## Escherichia coli K-12 strains NCM3722 versus BW25113: metabolite pools on glucose

Two laboratory strains of Escherichia coli K-12, NCM3722 and BW25113, were grown in M9 minimal glucose medium and sampled in exponential phase. BW25113, like MG1655, carries the rph-1 frameshift, which lowers expression of the downstream pyrE gene of pyrimidine synthesis. NCM3722 lacks this defect and grows faster on glucose. Metabolites were quantified by targeted HILIC LC-MS/MS against a 13C-labelled E. coli extract.

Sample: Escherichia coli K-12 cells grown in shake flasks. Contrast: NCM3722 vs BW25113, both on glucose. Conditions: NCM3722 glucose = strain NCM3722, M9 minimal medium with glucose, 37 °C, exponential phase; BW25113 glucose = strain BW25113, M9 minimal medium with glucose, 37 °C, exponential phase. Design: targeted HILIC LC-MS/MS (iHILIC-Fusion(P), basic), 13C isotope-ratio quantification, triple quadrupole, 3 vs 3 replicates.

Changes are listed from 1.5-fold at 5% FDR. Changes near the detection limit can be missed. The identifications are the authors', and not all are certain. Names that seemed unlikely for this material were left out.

Of 74 compounds compared, 8 were higher and 9 lower in “NCM3722 glucose” than in “BW25113 glucose”.

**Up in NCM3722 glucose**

| metabolite | factor |
| --- | --- |
| Xanthosine 5'-monophosphate | 2.8-fold |
| Ketoleucine | 2.2-fold |
| Inosine | 2.1-fold |
| Pantothenic acid | 1.9-fold |
| 5-Aminoimidazole ribonucleotide | 1.8-fold |
| Serine | 1.7-fold |
| Diaminopimelic acid | 1.6-fold |
| Deoxyribose phosphate | 1.5-fold |

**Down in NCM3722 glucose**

| compound | factor |
| --- | --- |
| Orotic acid | 88-fold |
| dTDP | 74-fold |
| Carbamoylaspartic acid | 55-fold |
| Dihydroorotic acid | 42-fold |
| 2,3-Dihydroxy-3-methylvaleric acid | 4.1-fold |
| Arginine | 2.7-fold |
| Histidinol | 2.3-fold |
| Glucosamine phosphate | 2.2-fold |
| Guanine | 2.2-fold |

Orotate, dihydroorotate and carbamoylaspartate, the pyrimidine intermediates upstream of the pyrE step, are far lower in NCM3722. This fits their accumulation in BW25113 because of reduced pyrE expression. The two strains also differ in other genes, so the smaller changes cannot be assigned to a single cause.